**Polar metabolites in Schizosaccharomyces pombe at 4.4 mM glucose versus 111 mM glucose**

Fission yeast was grown in EMM2 minimal medium containing 0.08% (4.4 mM) glucose, at the upper end of the range where division becomes stochastic. It was compared with standard 2% (111 mM) glucose. Metabolites were measured by hydrophilic-interaction LC-MS and identified against standards.

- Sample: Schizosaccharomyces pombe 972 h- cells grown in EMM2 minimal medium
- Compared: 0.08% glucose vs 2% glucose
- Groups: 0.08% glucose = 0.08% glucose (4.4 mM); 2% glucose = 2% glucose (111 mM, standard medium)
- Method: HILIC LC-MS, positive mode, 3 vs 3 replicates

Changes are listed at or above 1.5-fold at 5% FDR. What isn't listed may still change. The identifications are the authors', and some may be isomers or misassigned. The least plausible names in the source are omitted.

Of 24 compounds tested, 9 were higher and 4 lower in “0.08% glucose” than in “2% glucose”.

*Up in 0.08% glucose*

| Metabolite | Factor | Same direction in |
| --- | --- | --- |
| Ergothioneine | 20× | 3/3 |
| Ferrichrome | 3.2× | 3/3 |
| Methylguanosine | 2.8× | 3/3 |
| Methylhistidine | 2.7× | 3/3 |
| Methyladenosine | 2.3× | 3/3 |
| Hercynine | 2.2× | 3/3 |
| Dimethylhistidine | 2× | 3/3 |
| Trimethyllysine | 1.6× | 3/3 |
| Dimethylarginine | 1.5× | 3/3 |

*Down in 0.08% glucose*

| Metabolite | Factor | Same direction in |
| --- | --- | --- |
| Acetyl-CoA | 14× | 3/3 |
| Biotin | 7.6× | 3/3 |
| Adenosine | 4.8× | 3/3 |
| S-Adenosylhomocysteine | 3× | 3/3 |

Ergothioneine rises markedly even at this moderate glucose limitation, with smaller increases in the siderophore ferrichrome and in methylated histidine and nucleosides. Acetyl-CoA and biotin are clearly lower than in glucose-rich cells.